Ser-Phe

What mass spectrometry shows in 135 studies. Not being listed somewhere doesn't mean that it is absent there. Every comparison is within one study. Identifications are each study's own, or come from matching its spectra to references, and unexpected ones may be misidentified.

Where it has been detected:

- feces (Mus musculus); 20 studies
- colon contents (Mus musculus); 6 studies
- saliva (Homo sapiens); 5 studies
- feces (Homo sapiens); 5 studies
- liver (Mus musculus); 4 studies
- intestinal contents (Mus musculus); 3 studies
- cecal contents (Mus musculus); 3 studies
- leaf (Arabidopsis thaliana); 2 studies
- cecal contents (Gallus gallus); 2 studies
- blood plasma (Homo sapiens); 2 studies
- intestinal contents (Larimichthys crocea); 2 studies
- colon (Mus musculus); 2 studies
- longissimus dorsi muscle (Ovis aries); 2 studies
- intestinal contents (Acrossocheilus fasciatus); 1 study
- salivary gland (Aedes aegypti); 1 study
- cultured cells (Alexandrium pacificum); 1 study
- leaf (Arabidopsis thaliana with Botrytis cinerea); 1 study
- whole plant (Arabidopsis thaliana); 1 study
- leaf (Arabidopsis thaliana with Pseudomonas syringae); 1 study
- cultured cells (Bacillus siamensis); 1 study
- midgut (Bombyx mori); 1 study
- whole larva (Bombyx mori); 1 study
- liver (Bos grunniens); 1 study
- feces (Bos taurus); 1 study
- rumen fluid (Bos taurus); 1 study
- leaf (Bougainvillea spectabilis); 1 study
- inflorescence (Cannabis sativa); 1 study
- liver (Capra hircus); 1 study
- rumen fluid (Capra hircus); 1 study
- leaf (Chimonobambusa quadrangularis); 1 study
- pistil (Clematis); 1 study
- CHO cells (Cricetulus griseus); 1 study
- intestine (Ctenopharyngodon idella); 1 study
- hindgut (Cyprinus carpio); 1 study
- hindgut (Cyprinus carpio with Aeromonas hydrophila); 1 study
- liver (Eleutheronema tetradactylum); 1 study
- brain (Eleutheronema tetradactylum); 1 study
- intestine (Eleutheronema tetradactylum); 1 study
- cultured cells (Escherichia coli); 1 study
- cecum (Gallus gallus); 1 study
- liver (Gallus gallus); 1 study
- subcutaneous adipose tissue (Gallus gallus domesticus); 1 study
- leaf (Glycine max); 1 study
- root (Glycine max); 1 study
- seed (Glycine max); 1 study
- stem (Glycine max); 1 study
- cultured cells (Hannaella zeae); 1 study
- colorectal tumor (Homo sapiens); 1 study
- HepG2 cells (Homo sapiens); 1 study
- vagina (Homo sapiens); 1 study
- HCT116 cells (Homo sapiens); 1 study
- HK-2 cells (Homo sapiens); 1 study
- HEK293 cells (Homo sapiens); 1 study
- diabetic foot ulcer (Homo sapiens with Staphylococcus aureus); 1 study
- biliary organoids (Homo sapiens); 1 study
- A2780/DDP cells (Homo sapiens); 1 study
- blood serum (Homo sapiens); 1 study
- cultured cells (Klebsiella pneumoniae); 1 study
- colon (Macaca fascicularis); 1 study
- intestinal contents (Micropterus salmoides); 1 study
- cecal contents (Mus musculus with Clostridioides difficile); 1 study
- feces (Mus musculus with Romboutsia ilealis); 1 study
- tumor-associated macrophages (Mus musculus); 1 study
- hippocampus (Mus musculus); 1 study
- blood serum (Mus musculus); 1 study
- hepatocellular carcinoma (Mus musculus); 1 study
- intestine (Mus musculus); 1 study
- gut contents (Mus musculus); 1 study
- intestinal contents (Mus musculus with Escherichia coli); 1 study
- NIH-3T3 cells (Mus musculus); 1 study
- leaf (Nicotiana tabacum); 1 study
- longissimus dorsi muscle (Oryctolagus cuniculus); 1 study
- rumen fluid (Ovis aries); 1 study
- gill (Penaeus vannamei); 1 study
- leaf (Piper sarmentosum); 1 study
- flower (Piper sarmentosum); 1 study
- fruit (Piper sarmentosum); 1 study
- root (Piper sarmentosum); 1 study
- stem (Piper sarmentosum); 1 study
- leaf (Plantago lanceolata); 1 study
- leaf (Populus deltoides); 1 study
- phloem (Populus deltoides); 1 study
- cultured cells (Proteus mirabilis); 1 study
- esophagus (Rattus norvegicus); 1 study
- lung (Rattus norvegicus); 1 study
- feces (Rattus norvegicus); 1 study
- liver (Silurus meridionalis); 1 study
- fruit (Solanum lycopersicum); 1 study
- cultured cells (Streptomyces coelicolor); 1 study
- biceps femoris muscle (Sus scrofa); 1 study
- colon contents (Sus scrofa); 1 study
- mycelium (Verticillium dahliae); 1 study
- fermented vegetable (microbial community with Brassica napus with Allium chrysanthum); 1 study

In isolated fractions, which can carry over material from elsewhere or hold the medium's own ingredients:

- cultured cells, culture medium (Akkermansia muciniphila); 1 study
- cell suspension culture, soluble fraction (Arabidopsis thaliana); 1 study
- cultured cells, culture medium (Enterococcus faecium); 1 study
- gastric cancer organoids, culture medium (Homo sapiens); 1 study
- Caco-2 cells, culture medium (Homo sapiens); 1 study
- cultured cells, culture medium (Lacticaseibacillus rhamnosus); 1 study
- leaf surface, surface exudates (Lactuca sativa with Escherichia coli); 1 study
- cultured cells, culture medium (Limosilactobacillus fermentum); 1 study
- cultured cells, culture medium (Pseudarthrobacter oxydans); 1 study
- cultured cells, culture medium (Rhizopus microsporus); 1 study
- cultured cells, culture medium (Saccharomyces cerevisiae); 1 study
- cultured cells, culture medium (Streptomyces sp. HU2014); 1 study

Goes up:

- cisplatin (10 µM, 24 h) vs control — cisplatin-resistant human A2780/DDP ovarian cancer cells — 1.7× (n=3)
- LPS+OVA airway inflammation vs PBS control, females — caecal contents of juvenile BALB/c mice — 2.1× (n=5)
- ino80 mutant vs wild type, 0 h after inoculation — leaves of 5-6-week-old Arabidopsis thaliana plants — 1.6× (n=6)
- ino80 mutant vs wild type, 6 h after Botrytis cinerea inoculation — leaves of 5-6-week-old Arabidopsis thaliana plants — 2.1× (n=6)
- ino80 mutant vs wild type, 12 h after Botrytis cinerea inoculation — leaves of 5-6-week-old Arabidopsis thaliana plants — 1.6× (n=6)

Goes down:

- DSS-induced colitis vs healthy — feces of mice — 2.1× (n=9)
- cefaclor exposure vs no antibiotic — feces of male C57BL/6J mice — 1.7× (n=10)
- fermentation day 5 vs day 0 — Huang Suan fermented vegetable made from young rapeseed pods and Allium chrysanthum — 4.8× (n=3)
- fermentation day 10 vs day 0 — Huang Suan fermented vegetable made from young rapeseed pods and Allium chrysanthum — 5.3× (n=3)
- fermentation day 15 vs day 0 — Huang Suan fermented vegetable made from young rapeseed pods and Allium chrysanthum — 2.4× (n=3)
- fermentation day 20 vs day 0 — Huang Suan fermented vegetable made from young rapeseed pods and Allium chrysanthum — 2.5× (n=3)
- phenanthrene-9,10-dione (2 h) vs DMSO vehicle — human Hep-G2 hepatoblastoma cells — 1.7× (n=4)